# Lipids detected in negative-ion mode in roots of wild-type Arabidopsis thaliana seedlings

Wild-type Col-0 Arabidopsis seedlings were grown for 14 days on agar medium with a small amount of DMSO, the solvent control for a tunicamycin experiment. Roots were cut from the shoots, and apolar lipids were extracted with hot isopropanol and chloroform/methanol, then profiled by reverse-phase LC-MS in negative-ion mode. Values were normalized to the dry weight of the extracted material.

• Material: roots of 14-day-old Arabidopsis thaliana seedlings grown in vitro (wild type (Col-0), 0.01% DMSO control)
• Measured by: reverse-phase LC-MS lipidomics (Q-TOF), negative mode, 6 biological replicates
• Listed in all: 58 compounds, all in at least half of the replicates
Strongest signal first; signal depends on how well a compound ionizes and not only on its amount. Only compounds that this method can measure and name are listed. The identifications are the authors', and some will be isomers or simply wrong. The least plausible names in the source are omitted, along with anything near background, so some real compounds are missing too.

| rank | metabolite |
| --- | --- |
| 1 | Docosyl p-coumarate |
| 2 | Docosyl caffeate |
| 3 | Icosyl coumarate |
| 4 | Octadecyl coumarate |
| 5 | Octadecyl caffeate |
| 6 | Icosyl caffeate |
| 7 | PC 18:2_18:3 |
| 8 | PC 18:3_18:3 |
| 9 | PC 16:0_18:3 |
| 10 | Tetracosyl p-coumarate |
| 11 | PC 16:0_18:2 |
| 12 | PC 18:2_18:2 |
| 13 | Tetracosyl caffeate |
| 14 | GlcCer 18:1;O3/16:0;O |
| 15 | MGDG 18:3_18:3 |
| 16 | DGDG 18:3_18:3 |
| 17 | GlcCer 18:1;O3/24:1;O |
| 18 | GlcCer 18:1;O3/24:0;O |
| 19 | PE 16:0_18:3 |
| 20 | PE 18:2_18:3 |
| 21 | PE 18:3_18:3 |
| 22 | PG 16:0_18:3 |
| 23 | Hexacosyl coumarate |
| 24 | PC 16:0_18:1 |
| 25 | MGDG 16:3_18:3 |
| 26 | PC 18:0_18:2 |
| 27 | PE 16:0_18:2 |
| 28 | PE 18:2_18:2 |
| 29 | Octacosyl coumarate |
| 30 | Cer 18:1;O3/24:0;O |
| 31 | Cer 18:1;O3/24:1;O |
| 32 | MGDG 18:2_18:3 |
| 33 | HexCer 18:1;O3/22:0;O |
| 34 | PE 18:0_18:3 |
| 35 | Cer 18:1;O3/24:0 |
| 36 | DGDG 16:0_18:3 |
| 37 | Cer 18:0;O3/24:0 |
| 38 | GlcCer 18:1;O3/26:0;O |
| 39 | Cer 18:0;O3/24:0;O |
| 40 | MGDG 18:2_18:2 |
| 41 | LPC 18:2 |
| 42 | GlcCer 18:1;O3/26:1;O |
| 43 | Cer 18:0;O3/24:1 |
| 44 | LPC 16:0 |
| 45 | Cer 18:1;O3/22:0;O |
| 46 | Cer 18:0;O3/24:1;O |
| 47 | Docosyl ferulate |
| 48 | DGDG 18:2_18:2 |
| 49 | Cer 18:0;O3/22:0 |
| 50 | PE 18:0_18:2 |
| 51 | Cer 18:0;O3/22:0;O |
| 52 | DGDG 16:0_18:2 |
| 53 | Cer 18:1;O3/26:0;O |
| 54 | HexCer 18:0;O3/16:0;O |
| 55 | MGDG 16:0_18:3 |
| 56 | PG 16:0_18:1 |
| 57 | LPE 18:2 |
| 58 | MGDG 16:2_18:3 |

The strongest signals come from long-chain alkyl p-coumarates and caffeates, esters of hydroxycinnamic acids with very-long-chain fatty alcohols that are characteristic of suberin-associated root waxes; they rank above the main phosphatidylcholines. Glucosylceramides and ceramides with trihydroxy long-chain bases, typical of plant sphingolipids, are also well represented. Ionization efficiency differs between lipid classes, so ranks across classes do not indicate relative amounts.